# Modified ribonucleosides in poly(A)+ RNA of chikungunya virus-infected human Huh7 cells

Huh7 human hepatoma cells were infected with chikungunya virus strain LR2006-OPY1 at a multiplicity of 4 and harvested 12 hours later. At that point much of the polyadenylated RNA is viral. Chikungunya virus is a mosquito-borne alphavirus with a capped, polyadenylated positive-sense RNA genome that replicates in the cytoplasm. Poly(A)+ RNA was digested to nucleosides and screened with a targeted LC-MS/MS panel of modified ribonucleosides.

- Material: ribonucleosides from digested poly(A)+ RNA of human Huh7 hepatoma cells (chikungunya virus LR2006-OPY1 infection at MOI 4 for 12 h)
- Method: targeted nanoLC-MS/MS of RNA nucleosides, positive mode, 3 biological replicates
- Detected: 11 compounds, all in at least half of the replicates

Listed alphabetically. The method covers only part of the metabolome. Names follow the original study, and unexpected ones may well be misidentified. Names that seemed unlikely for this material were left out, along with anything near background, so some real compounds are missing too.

- 1-Methyladenosine
- 2'-O-Methyladenosine
- 2'-O-Methylcytidine
- 2'-O-Methylguanosine | found in 2 of 3
- 2'-O-Methyluridine
- 3-Methylcytidine
- 6-Hydroxymethyladenosine
- 7-Methylguanosine
- Inosine
- N6-Methyladenosine
- Pseudouridine | found in 2 of 3

The poly(A)+ fraction here mixes host mRNA with viral genomic and subgenomic RNA, plus traces of other cellular RNA. A mark detected in it therefore cannot be assigned to the viral RNA alone. Pseudouridine and 3-methylcytidine are typical of rRNA and tRNA and most likely come from residual cellular RNA.